# Metabolites of Manchurian walnut embryos at 70 versus 30 days after pollination

Embryos of Manchurian walnut (Juglans mandshurica) fruit were sampled at 30 days after pollination, before the kernel hardens, and at 70 days, after it has hardened. The later stage corresponds to seed filling, when walnut embryos lay down storage oil. Metabolites were measured with a widely targeted LC-MS/MS panel using multiple reaction monitoring.

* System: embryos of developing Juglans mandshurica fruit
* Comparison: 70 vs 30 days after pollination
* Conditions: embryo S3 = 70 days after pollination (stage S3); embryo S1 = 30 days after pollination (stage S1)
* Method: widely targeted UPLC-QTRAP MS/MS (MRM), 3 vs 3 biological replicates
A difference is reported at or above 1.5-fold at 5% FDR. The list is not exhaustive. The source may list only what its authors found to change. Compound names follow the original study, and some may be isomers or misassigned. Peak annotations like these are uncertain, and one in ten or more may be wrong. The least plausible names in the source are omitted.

Of 118 compounds tested, 33 were higher and 40 lower in “embryo S3” than in “embryo S1”.

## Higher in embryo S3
name,fold change,q
Glycerophosphocholine,37×,0.0001
Asparagine,32×,9e-05
Xanthine,31×,3e-05
Glutathione,19×,0.0001
LPC 18:0,17×,0.0003
Glycine,16×,3e-05
LPE 18:3,11×,0.002
Nicotianamine,10×,0.001
Raffinose,8.6×,0.0005
Threonine,8×,0.0003
Homoserine,6.7×,0.0003
CMP,6.6×,0.0001
Malonic acid,6.5×,0.0009
Stachyose,6.2×,0.0001
Uracil,6×,0.0002
Glutamine,5.6×,0.0009
UMP,5×,0.01
Nicotinic acid,4.7×,0.02
IMP,4.4×,0.004
AMP,4.1×,0.005
LPC 18:3,3.9×,0.03
GMP,3.5×,0.003
LPC 18:2,3.5×,0.03
1-Aminocyclopropanecarboxylic acid,3.3×,0.002
"9,10,13-TriHOME",3.2×,0.003
Glutamic acid,3×,0.007
trans-4-Hydroxyproline,2.7×,0.02
Hypoxanthine,2.5×,0.03
9-HODE,2.4×,0.006
13-HODE,2.3×,0.01
Xanthosine,2×,0.03
N-Acetylglutamic acid,1.8×,0.03

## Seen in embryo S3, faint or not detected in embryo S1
compound,replicates detected
Glycerophosphoinositol,3/3

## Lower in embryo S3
compound,fold change,q
5-p-Coumaroylquinic acid,59×,1e-05
3-O-p-Coumaroylquinic acid,50×,1e-05
Succinic acid,45×,2e-05
Riboflavin,40×,3e-05
Guanine,36×,2e-05
2-Isopropylmalic acid,18×,0.0003
Cryptochlorogenic acid,16×,3e-05
Chlorogenic acid,15×,3e-05
Salicylic acid,15×,0.0001
Asp-Phe,15×,3e-05
3-Isopropylmalic acid,14×,0.0004
Glucose,11×,9e-05
Gluconic acid,10×,0.0001
2'-Deoxyinosine,7.3×,9e-05
Fructose,7.1×,0.0003
Citric acid,6.7×,0.0005
Arabinose,6.4×,0.0009
Deoxyadenosine,5.9×,0.0002
Quinic acid,5.7×,0.0005
Isocitric acid,5.6×,0.0004
Shikimic acid,5.5×,0.0006
Ribose,5.4×,0.001
Galacturonic acid,5×,0.0005
Ferulic acid,5×,0.002
Thymidine,4.8×,0.0003
Phytosphingosine,4.6×,0.0005
4-Hydroxybenzoic acid glucoside,4.5×,0.02
Caffeic acid,4.4×,0.0008
Glucuronic acid,4.3×,0.001
Deoxycytidine,3.2×,0.0006
Fumaric acid,3.1×,0.002
Guanosine,3.1×,0.005
Valine,3.1×,0.02
Adenosine,3.1×,0.004
Proline,2.4×,0.003
Pyridoxal,1.8×,0.02
Palmitoleic acid,1.7×,0.05
Arachidic acid,1.6×,0.05
Pro-Leu,1.5×,0.04

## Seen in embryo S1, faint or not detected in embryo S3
metabolite,replicates detected
Dihydroxyacetone phosphate,3/3

Raffinose and stachyose, members of the raffinose family of oligosaccharides that typically accumulate in maturing seeds, are higher at 70 days. So are glycerophosphocholine, asparagine and glutathione. Glucose, fructose, citric and succinic acids and the p-coumaroylquinic acids are lower.